## N1-Acetylspermidine

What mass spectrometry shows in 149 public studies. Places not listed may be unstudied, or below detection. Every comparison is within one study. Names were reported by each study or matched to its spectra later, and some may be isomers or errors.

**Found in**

* feces (Mus musculus): 18 studies
* feces (Homo sapiens): 12 studies
* blood plasma (Homo sapiens): 9 studies
* blood serum (Homo sapiens): 8 studies
* blood serum (Mus musculus): 8 studies
* liver (Mus musculus): 5 studies
* colon contents (Mus musculus): 5 studies
* cecal contents (Gallus gallus): 3 studies
* saliva (Homo sapiens): 3 studies
* blood plasma (Mus musculus): 3 studies
* feces (Rattus norvegicus): 3 studies
* rumen fluid (Bos taurus): 2 studies
* urine (Homo sapiens): 2 studies
* blood serum (Rattus norvegicus): 2 studies
* blood serum (Sus scrofa): 2 studies
* immature Sertoli cells (Sus scrofa): 2 studies
* salivary gland (Aedes aegypti): 1 study
* skin (Anas platyrhynchos): 1 study
* rumen fluid (Bos grunniens): 1 study
* rectal contents (Bos taurus): 1 study
* blood serum (Bos taurus): 1 study
* cultured cells (Escherichia coli): 1 study
* blood serum (Felis catus): 1 study
* jejunal contents (Gallus gallus): 1 study
* liver (Gallus gallus): 1 study
* SiHa cells (Homo sapiens): 1 study
* liver (Homo sapiens): 1 study
* T47D cells (Homo sapiens): 1 study
* colorectal tumor (Homo sapiens): 1 study
* HepG2 cells (Homo sapiens): 1 study
* vagina (Homo sapiens): 1 study
* stomach (Homo sapiens): 1 study
* colon (Homo sapiens): 1 study
* biliary organoids (Homo sapiens): 1 study
* gastric cancer cell lines (Homo sapiens): 1 study
* AGS cells (Homo sapiens): 1 study
* A2780/DDP cells (Homo sapiens): 1 study
* colorectal cancer organoids (Homo sapiens): 1 study
* breast milk (Homo sapiens): 1 study
* Calu-3 cells (Homo sapiens): 1 study
* skin (Homo sapiens): 1 study
* leukocytes (Homo sapiens): 1 study
* HepaRG cells (Homo sapiens): 1 study
* blood plasma (Homo sapiens with Trypanosoma brucei): 1 study
* uterine fluid (Homo sapiens): 1 study
* semen (Homo sapiens): 1 study
* colorectum (Homo sapiens): 1 study
* follicular fluid (Homo sapiens): 1 study
* synovial fluid (Homo sapiens): 1 study
* anterior insular cortex (Macaca fascicularis): 1 study
* parietal cortex (Macaca fascicularis): 1 study
* primary visual cortex (Macaca fascicularis): 1 study
* colon (Macaca fascicularis): 1 study
* intestinal contents (Mus musculus): 1 study
* feces (Mus musculus with Romboutsia ilealis): 1 study
* testis (Mus musculus): 1 study
* oral squamous cell carcinoma (Mus musculus): 1 study
* feces (Mus musculus with Rhizopus microsporus): 1 study
* hepatocellular carcinoma (Mus musculus): 1 study
* RAW264.7 cells (Mus musculus): 1 study
* BV-2 cells (Mus musculus): 1 study
* MC3T3-E1 cells (Mus musculus): 1 study
* cecal contents (Mus musculus): 1 study
* CD4+ T cells (Mus musculus): 1 study
* colon (Mus musculus): 1 study
* colonic contents (Mus musculus): 1 study
* gut contents (Mus musculus): 1 study
* stomach (Mus musculus): 1 study
* NIH-3T3 cells (Mus musculus): 1 study
* placenta (Mus musculus): 1 study
* brain (Mus musculus): 1 study
* macrophages (Mus musculus): 1 study
* quadriceps muscle (Mus musculus): 1 study
* feces (Ovis aries): 1 study
* longissimus dorsi muscle (Ovis aries): 1 study
* hemolymph (Plagiodera versicolora): 1 study
* blood plasma (Rattus norvegicus): 1 study
* urine (Rattus norvegicus): 1 study
* feces (Rhinolophus ferrumequinum): 1 study
* cultured cells (Saccharomyces cerevisiae): 1 study
* liver (Silurus meridionalis): 1 study
* cervix (Sus scrofa): 1 study
* endometrium (Sus scrofa): 1 study
* jejunum (Sus scrofa): 1 study
* feces (Trachemys scripta elegans): 1 study
* cecal microbiota culture (microbial community with Mus musculus): 1 study

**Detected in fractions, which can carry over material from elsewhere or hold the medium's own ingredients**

* urine, extracellular vesicles (Homo sapiens): 1 study
* Ect1/E6E7 cells, culture medium (Homo sapiens): 1 study
* Ect1/E6E7 cells, culture medium (Homo sapiens with Gardnerella vaginalis): 1 study
* Ect1/E6E7 cells, culture medium (Homo sapiens with Lactobacillus crispatus): 1 study
* End1/E6E7 cells, culture medium (Homo sapiens): 1 study
* End1/E6E7 cells, culture medium (Homo sapiens with Gardnerella vaginalis): 1 study
* End1/E6E7 cells, culture medium (Homo sapiens with Lactobacillus crispatus): 1 study
* VK2/E6E7 cells, culture medium (Homo sapiens): 1 study
* VK2/E6E7 cells, culture medium (Homo sapiens with Gardnerella vaginalis): 1 study
* VK2/E6E7 cells, culture medium (Homo sapiens with Lactobacillus crispatus): 1 study
* HepaRG cells, culture medium (Homo sapiens): 1 study
* hepatocytes, culture medium (Homo sapiens): 1 study
* cultured cells, culture medium (Lactobacillus crispatus): 1 study
* hepatocytes, culture medium (Rattus norvegicus): 1 study
* synthetic bacterial community culture, culture medium (microbial community): 1 study
* in vitro gut fermenter, ascending colon compartment, culture medium (microbial community): 1 study
* in vitro gut fermenter, transverse colon compartment, culture medium (microbial community): 1 study

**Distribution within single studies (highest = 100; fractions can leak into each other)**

* Homo sapiens: in vitro gut fermenter, transverse colon compartment culture medium 100, in vitro gut fermenter, ascending colon compartment culture medium 37, in vitro gut fermenter, descending colon compartment culture medium 1, feces 1

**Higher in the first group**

* cisplatin-resistant human A2780/DDP ovarian cancer cells; cisplatin (10 µM, 24 h) vs control: 1.7× (n=3)
* fasting blood plasma of adults; Parkinson's disease vs healthy controls: 1.7× (n=50)
* blood plasma of male Sprague-Dawley rats; high-fat high-fructose diet vs basal diet (10 weeks): 1.7× (n=6)
* human EDTA blood plasma from adults in HLA-identical sibling stem cell transplant pairs; transplant recipients without GVHD (day 90) vs healthy sibling donors: 1.6× (n=30)
* human EDTA blood plasma from adults in HLA-identical sibling stem cell transplant pairs; transplant recipients at acute GVHD onset vs healthy sibling donors: 1.6× (n=26)
* serum of male C57BL/6 mice; intratracheal LPS (8 h) vs saline: 3.2× (n=5)
* human blood serum; liver cirrhosis vs healthy: 2× (n=26)
* brain tissue (cortex, hippocampus and thalamus) of male C57BL/6J mice; stroke ipsilateral vs sham, 1 day: 2.8× (n=6)
* brain tissue (cortex, hippocampus and thalamus) of male C57BL/6J mice; stroke ipsilateral vs sham, 2 weeks: 1.8× (n=6)
* human Calu-3 lung adenocarcinoma cells; SARS-CoV-2 (24 h) vs mock: 1.6× (n=4)
* human Calu-3 lung adenocarcinoma cells; 10 µM niclosamide vs DMSO vehicle, both SARS-CoV-2-infected (24 h): 1.9× (n=4)
* left colon tissue from colorectal cancer patients; left-sided tubular adenocarcinoma vs matched normal colon: 2.3× (n=10)
* right colon tissue from colorectal cancer patients; right-sided mucinous adenocarcinoma vs normal right colon: 2.6× (n=10)
* culture supernatant of human End1/E6E7 endocervical epithelial cells; live G. vaginalis (24 h) vs untreated: 1.5× (n=3)
* colonic feces of mice; L-NAME/high-salt hypertension vs normal control: 2.7× (n=6)
* porcine immature Sertoli cells; chloroquine (20 µM, 36 h) vs untreated: 4.1× (n=4)
* human SiHa cervical cancer cells; Lactobacillus crispatus transwell co-culture (48 h) vs no bacteria: 3.4× (n=8)
* skin biopsies from the lower leg of older human adults; acute wound edge day 1 vs unwounded skin: 3.2× (n=13)
* skin biopsies from the lower leg of older human adults; acute wound edge day 7 vs unwounded skin: 2.6× (n=13)
* skin biopsies from the lower leg of older human adults; chronic venous ulcer edge vs unwounded skin: 5.3× (n=9)
* culture supernatant of human THP-1 monocytic cells; live G. vaginalis vs untreated: 9× (n=3)
* culture supernatant of human THP-1 monocytic cells; live L. crispatus vs untreated: 2.3× (n=3)
* culture supernatant of human VK2/E6E7 vaginal epithelial cells; live G. vaginalis (24 h) vs untreated: 1.5× (n=3)

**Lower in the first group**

* colonic feces of mice; Dubosiella newyorkensis DSM103457 gavage vs PBS, both in L-NAME/high-salt hypertensive mice: 2.5× (n=6)
* human urine; chronic kidney disease vs healthy: 4.7× (n=9)

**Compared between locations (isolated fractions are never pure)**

* brain tissue (cortex, hippocampus and thalamus) of male C57BL/6J mice; ipsilateral vs contralateral hemisphere, 1 day after stroke: 2.6× higher (n=7)
* culture supernatant from the descending colon compartment of a SHIME in vitro gut fermenter inoculated with human feces vs culture supernatant from the ascending colon compartment of a SHIME in vitro gut fermenter inoculated with human feces; descending colon vs ascending colon compartment: 28× lower (n=26)